12,13-DiHOME

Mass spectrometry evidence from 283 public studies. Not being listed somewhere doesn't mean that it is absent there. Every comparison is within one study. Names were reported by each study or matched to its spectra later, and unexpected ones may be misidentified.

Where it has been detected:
- blood serum (Mus musculus) — 31 studies
- feces (Mus musculus) — 28 studies
- feces (Homo sapiens) — 22 studies
- blood plasma (Homo sapiens) — 17 studies
- blood serum (Homo sapiens) — 17 studies
- liver (Mus musculus) — 14 studies
- blood plasma (Mus musculus) — 9 studies
- blood serum (Rattus norvegicus) — 9 studies
- colon contents (Mus musculus) — 8 studies
- cecal contents (Gallus gallus) — 5 studies
- cecal contents (Mus musculus) — 5 studies
- intestinal contents (Mus musculus) — 5 studies
- colon (Mus musculus) — 4 studies
- cecal contents (Rattus norvegicus) — 4 studies
- blood serum (Bos taurus) — 3 studies
- breast milk (Homo sapiens) — 3 studies
- feces (Sus scrofa) — 3 studies
- feces (Bos taurus) — 2 studies
- head (Drosophila melanogaster) — 2 studies
- saliva (Homo sapiens) — 2 studies
- root (Medicago sativa) — 2 studies
- lung (Mus musculus) — 2 studies
- heart (Mus musculus) — 2 studies
- quadriceps muscle (Mus musculus) — 2 studies
- grain (Oryza sativa) — 2 studies
- esophagus (Rattus norvegicus) — 2 studies
- liver (Rattus norvegicus) — 2 studies
- feces (Rattus norvegicus) — 2 studies
- blood serum (Sus scrofa) — 2 studies
- seed (Amaranthus caudatus) — 1 study
- seed (Amaranthus cruentus) — 1 study
- seed (Amaranthus hypochondriacus) — 1 study
- leaf (Avena sativa) — 1 study
- taproot (Beta vulgaris) — 1 study
- liver (Bos grunniens) — 1 study
- jejunum (Bos grunniens) — 1 study
- jejunum (Bos grunniens with Escherichia coli) — 1 study
- jejunum (Bos grunniens with Escherichia coli with Pediococcus pentosaceus) — 1 study
- blood plasma (Bos taurus) — 1 study
- rectal contents (Bos taurus) — 1 study
- rumen fluid (Bos taurus) — 1 study
- milk (Bos taurus) — 1 study
- leaf (Camellia lanceoleosa) — 1 study
- root (Camellia lanceoleosa) — 1 study
- stem (Camellia lanceoleosa) — 1 study
- flower (Camellia lanceoleosa) — 1 study
- seed coat (Camellia lanceoleosa) — 1 study
- seed kernel (Camellia lanceoleosa) — 1 study
- ovary (Canis lupus familiaris) — 1 study
- blood plasma (Canis lupus familiaris) — 1 study
- rectal contents (Capra hircus) — 1 study
- blood serum (Capra hircus) — 1 study
- ovary (Capra hircus) — 1 study
- uterus (Capra hircus) — 1 study
- pericarp (Capsicum annuum) — 1 study
- seed (Capsicum annuum) — 1 study
- placenta (Capsicum annuum) — 1 study
- calyx (Capsicum annuum) — 1 study
- fruit stalk (Capsicum annuum) — 1 study
- shoot apical meristem (Carica papaya) — 1 study
- feces (Cervus elaphus) — 1 study
- seed (Chenopodium quinoa) — 1 study
- hindgut (Cyprinus carpio) — 1 study
- hindgut (Cyprinus carpio with Aeromonas hydrophila) — 1 study
- whole body (Drosophila melanogaster) — 1 study
- leaf (Epimedium brevicornu) — 1 study
- leaf (Epimedium brevicornu with Aspergillus cristatus) — 1 study
- blood serum (Felis catus) — 1 study
- feces (Felis catus) — 1 study
- blood plasma (Gallus gallus) — 1 study
- blood plasma (Gallus gallus with Mycoplasma synoviae) — 1 study
- intestinal contents (Gallus gallus) — 1 study
- HD11 cells (Gallus gallus) — 1 study
- liver (Gallus gallus) — 1 study
- subcutaneous adipose tissue (Gallus gallus domesticus) — 1 study
- root (Glycine max) — 1 study
- liver (Homo sapiens) — 1 study
- myometrium (Homo sapiens) — 1 study
- colostrum (Homo sapiens) — 1 study
- diabetic foot ulcer (Homo sapiens with Staphylococcus aureus) — 1 study
- colon (Homo sapiens) — 1 study
- thrombus (Homo sapiens) — 1 study
- platelets (Homo sapiens) — 1 study
- breast (Homo sapiens) — 1 study
- nasal mucus (Homo sapiens) — 1 study
- colorectum (Homo sapiens) — 1 study
- bud (Lycium barbarum) — 1 study
- feces (Manis javanica with Manis pentadactyla) — 1 study
- seed (Medicago truncatula) — 1 study
- blood serum (Moschus berezovskii) — 1 study
- glioblastoma (Mus musculus) — 1 study
- cecal contents (Mus musculus with Clostridioides difficile) — 1 study
- feces (Mus musculus with Romboutsia ilealis) — 1 study
- enthesis interstitial fluid (Mus musculus) — 1 study
- oral squamous cell carcinoma (Mus musculus) — 1 study
- heart left ventricle (Mus musculus) — 1 study
- hepatocellular carcinoma (Mus musculus) — 1 study
- mammary tumor (Mus musculus) — 1 study
- jejunum (Mus musculus) — 1 study
- feces (Mus musculus with Limosilactobacillus fermentum) — 1 study
- gastrocnemius muscle (Mus musculus) — 1 study
- intestine (Mus musculus) — 1 study
- colorectal tumor (Mus musculus) — 1 study
- colonic contents (Mus musculus) — 1 study
- gut contents (Mus musculus) — 1 study
- stomach (Mus musculus) — 1 study
- kidney (Mus musculus) — 1 study
- epididymal white adipose tissue (Mus musculus) — 1 study
- visceral white adipose tissue (Mus musculus) — 1 study
- bronchoalveolar lavage fluid (Mus musculus) — 1 study
- placenta (Mus musculus) — 1 study
- bronchoalveolar lavage fluid (Mus musculus with Influenza A virus) — 1 study
- articular cartilage (Mus musculus) — 1 study
- testis (Mus musculus) — 1 study
- leaf (Nicotiana tabacum with Bacillus velezensis) — 1 study
- leaf (Nicotiana tabacum) — 1 study
- root (Nicotiana tabacum) — 1 study
- abdominal aorta (Oryctolagus cuniculus) — 1 study
- developing grain (Oryza sativa) — 1 study
- leaf (Oryza sativa) — 1 study
- leaf sheath (Oryza sativa) — 1 study
- leaf (Osmanthus fragrans) — 1 study
- blood plasma (Ovis aries) — 1 study
- rumen fluid (Ovis aries) — 1 study
- blood serum (Ovis aries) — 1 study
- colonic contents (Ovis aries) — 1 study
- rhizome (Paris fargesii) — 1 study
- rhizome (Paris forrestii) — 1 study
- rhizome (Paris polyphylla) — 1 study
- rhizome (Paris polyphylla var. yunnanensis) — 1 study
- leaf (Plantago lanceolata) — 1 study
- blood plasma (Rattus norvegicus) — 1 study
- intestinal contents (Rattus norvegicus) — 1 study
- bark (Salix integra) — 1 study
- bark (Salix miyabeana) — 1 study
- flower (Salix songarica) — 1 study
- leaf (Salix songarica) — 1 study
- bark (Salix × jiangsuensis) — 1 study
- leaf (Solanum tuberosum) — 1 study
- shoot (Solanum tuberosum) — 1 study
- seed (Sorghum bicolor) — 1 study
- blood plasma (Sus scrofa) — 1 study
- colon contents (Sus scrofa) — 1 study
- heart (Sus scrofa) — 1 study
- fermented mung bean sour liquid (microbial community with Vigna radiata) — 1 study
- pasture forage (microbial community) — 1 study
- fermented vegetable (microbial community with Brassica napus with Allium chrysanthum) — 1 study
- supragingival dental plaque (microbial community with Homo sapiens) — 1 study
- rhizosphere soil (microbial community with Glycine max) — 1 study

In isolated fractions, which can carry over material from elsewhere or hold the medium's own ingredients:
- flower, culture medium (Dendrobium officinale) — 1 study
- leaf, nanovesicles (Eruca vesicaria subsp. sativa) — 1 study
- fruit, extracellular vesicles (Hippophae rhamnoides) — 1 study

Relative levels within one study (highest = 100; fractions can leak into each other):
- Capsicum annuum: placenta 100, pericarp 38, seed 26, fruit stalk 17, down to calyx 13

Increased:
- carbapenem-resistant K. pneumoniae sepsis vs culture-negative sepsis, in serum of adult sepsis patients: 1.7x (n=15)
- Mongolian Medicine Zhennaoshu Therapy vs untreated, both with nitroglycerin-induced migraine, in serum of male Sprague-Dawley rats: 1.7x (n=6)
- critical vs asymptomatic COVID-19, in serum of adult COVID-19 patients without major comorbidities: 1.8x (n=5)
- liver cirrhosis vs healthy, in human blood serum: 3.4x (n=26)
- calorie restriction (fasted overnight) vs ad libitum feeding (not fasted), in blood serum of 87-week-old female C57BL/6J mice: 2.1x (n=8)
- calorie restriction in two meals (fasted overnight) vs ad libitum feeding (not fasted), in blood serum of 87-week-old female C57BL/6J mice: 1.6x (n=8)
- influenza X31 infection (day 7) vs mock, in bronchoalveolar lavage fluid of C57BL/6 mice: 2x (n=10)
- influenza PR8 infection, 200 PFU (day 7) vs mock, in bronchoalveolar lavage fluid of C57BL/6 mice: 3.6x (n=10)
- influenza PR8 infection, 200 PFU (day 11) vs mock, in bronchoalveolar lavage fluid of C57BL/6 mice: 2x (n=10)
- influenza PR8 infection (6 days) vs mock (PBS, 19 days), in bronchoalveolar lavage fluid of C57BL/6 mice: 5.2x (n=4)
- influenza PR8 infection (9 days) vs mock (PBS, 19 days), in bronchoalveolar lavage fluid of C57BL/6 mice: 7.7x (n=4)
- influenza PR8 infection (11 days) vs mock (PBS, 19 days), in bronchoalveolar lavage fluid of C57BL/6 mice: 3.7x (n=4)
- influenza PR8 infection (13 days) vs mock (PBS, 19 days), in bronchoalveolar lavage fluid of C57BL/6 mice: 3.4x (n=3)
- influenza PR8 infection (day 6) vs PBS mock, in bronchoalveolar lavage fluid of C57BL/6 mice: 4.3x (n=5)
- influenza PR8 infection (day 9) vs PBS mock, in bronchoalveolar lavage fluid of C57BL/6 mice: 7.8x (n=5)
- influenza PR8 infection (day 11) vs PBS mock (day 11), in bronchoalveolar lavage fluid of C57BL/6 mice: 2.9x (n=5)
- influenza X31 day 7 vs mock (PBS, day 13), in bronchoalveolar lavage fluid of C57BL/6 mice: 4.3x (n=4)
- influenza PR8 day 6 vs mock (PBS, day 13), in bronchoalveolar lavage fluid of C57BL/6 mice: 3.8x (n=4)
- influenza PR8 day 9 vs mock (PBS, day 13), in bronchoalveolar lavage fluid of C57BL/6 mice: 5.2x (n=4)
- fecal microbiota transplantation vs none after antibiotics, both PRV-infected (2 dpi), in feces of mice: 4.6x (n=4)
- 12 h vs 1 h of fermentation, in mung bean sour liquid, a traditionally fermented food: 2x (n=6)
- 24 h vs 1 h of fermentation, in mung bean sour liquid, a traditionally fermented food: 4.8x (n=6)
- black rice varieties vs red rice varieties, in mature unmilled grains of Asian rice (Oryza sativa) varieties: 2.2x (n=24)
- after vs before solid-state fermentation with Aspergillus cristatus, in Epimedium brevicornu leaf material for solid-state fermentation: 1.7x (n=3)
- cv. Zhaodong vs cv. Blue Moon, September (20 °C soil), in roots of field-grown Medicago sativa (alfalfa) on saline-alkali soil: 2.2x (n=4)
- cv. Zhaodong vs cv. Blue Moon, October (5 °C soil), in roots of field-grown Medicago sativa (alfalfa) on saline-alkali soil: 2.6x (n=4)
- glutinous cultivar GJH1 vs non-glutinous cultivar BTx623, in developing grains of Sorghum bicolor 32 days after flowering: 7.3x (n=3)

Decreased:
- non-survivors vs survivors, after 72 h of CRRT, in blood plasma of patients with sepsis-associated acute kidney injury receiving continuous renal replacement therapy: 1.5x (n=22)
- lysine-restricted vs normal-lysine diet, both high-fat, in blood plasma of mice: 2.1x (n=7)
- transplant recipients without GvHD (day 90) vs healthy sibling donors, in EDTA blood plasma of adults: 1.5x (n=31)
- forced-swimming fatigue vs normal control, in serum of Sprague-Dawley rats: 2.2x (n=3)
- influenza X31 infection (day 3) vs mock, in bronchoalveolar lavage fluid of C57BL/6 mice: 2.6x (n=10)
- chronic restraint stress vs no stress, in caecal contents of male rats: 2.3x (n=6)
- DSS-induced colitis vs healthy control, in colon tissue of male C57BL/6 mice: 2.6x (n=6)
- 1% mucin in drinking water (1 month) vs normal water, in feces of male C57BL/6N mice: 2.2x (n=5)
- antibiotic treatment vs untreated, in feces of female C57BL/6J mice: 1.6x (n=8)
- hd4 mutant vs wild type, in dehusked grain of Hassawi red rice (Oryza sativa): 2.1x (n=3)
- redeye mutant vs iso31 control, in heads of mixed-sex adult Drosophila melanogaster on the iso31 background: 1.6x (n=5)
- ErbB2 knock-in plus ERRα knockout vs wild type, in hearts of 15-week-old male FVB mice: 1.8x (n=8)
- ErbB2 knock-in plus ERRα knockout vs ErbB2 knock-in alone, in hearts of 15-week-old male FVB mice: 1.8x (n=8)
- 30 vs 15 days after flowering, ambient temperature, in leaves of field-grown rice during grain filling: 3.5x (n=6)
- October (5 °C soil, cold acclimation) vs September (20 °C soil), cv. Blue Moon, in roots of field-grown Medicago sativa (alfalfa) on saline-alkali soil: 1.9x (n=4)
- October (5 °C soil, cold acclimation) vs September (20 °C soil), cv. Zhaodong, in roots of field-grown Medicago sativa (alfalfa) on saline-alkali soil: 2x (n=4)
- 5 d rewatering after drought vs drought, cultivar Ganon 3, in roots of alfalfa (Medicago sativa) seedlings: 2.2x (n=6)
- 5 d rewatering after drought vs drought, cultivar WL168, in roots of alfalfa (Medicago sativa) seedlings: 2x (n=6)
- 120 d storage at 12 °C vs at harvest, in taproots of greenhouse-grown sugarbeet (Beta vulgaris) plants: 2x (n=6)
- storage at 12 °C vs 5 °C, both for 120 d, in taproots of greenhouse-grown sugarbeet (Beta vulgaris) plants: 2.5x (n=6)

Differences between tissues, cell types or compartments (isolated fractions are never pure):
- calyx vs pericarp, in Capsicum annuum: 3x lower (n=3)
- flower vs leaf, both from Shihezi, in Salix songarica: 2.9x higher (n=3)
- flower vs leaf, in Camellia lanceoleosa: 2.7x lower (n=3)
- placenta vs pericarp, in Capsicum annuum: 2.1x higher (n=3)